## Isograndidentatin A

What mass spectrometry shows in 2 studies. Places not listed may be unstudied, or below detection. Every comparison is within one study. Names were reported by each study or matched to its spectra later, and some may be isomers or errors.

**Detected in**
  in vitro shoots (Populus nigra); 1 study

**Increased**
  0.4 mM vs 2.0 mM ammonium — xylem sap of greenhouse-grown Populus × canescens clone INRA 717-1B4 plants — 2.1× (n=6)
  0.4 mM vs 2.0 mM nitrate — xylem sap of greenhouse-grown Populus × canescens clone INRA 717-1B4 plants — 2.4× (n=5)

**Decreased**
  nitrate vs ammonium, both at 8.0 mM — xylem sap of greenhouse-grown Populus × canescens clone INRA 717-1B4 plants — 2.1× (n=6)
  8.0 mM vs 2.0 mM nitrate — xylem sap of greenhouse-grown Populus × canescens clone INRA 717-1B4 plants — 2× (n=6)